**Cer 41:1;O2**

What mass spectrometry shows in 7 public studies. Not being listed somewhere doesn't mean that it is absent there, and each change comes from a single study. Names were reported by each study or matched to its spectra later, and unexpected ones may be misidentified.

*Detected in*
- blood plasma (Homo sapiens) | 2 studies
- whole organism (Caenorhabditis elegans) | 1 study
- breast milk (Homo sapiens) | 1 study
- blood serum (Homo sapiens) | 1 study
- gastrocnemius muscle (Mus musculus) | 1 study
- brown adipose tissue (Mus musculus) | 1 study